## ASG 29:1;O;Hex;FA 16:0

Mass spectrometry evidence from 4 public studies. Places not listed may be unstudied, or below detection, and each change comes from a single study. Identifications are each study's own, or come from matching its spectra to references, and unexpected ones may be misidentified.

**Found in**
* root (Arabidopsis thaliana) — 2 studies
* shoot (Arabidopsis thaliana) — 1 study
* seed (Arabidopsis thaliana) — 1 study
* leaf (Nicotiana tabacum) — 1 study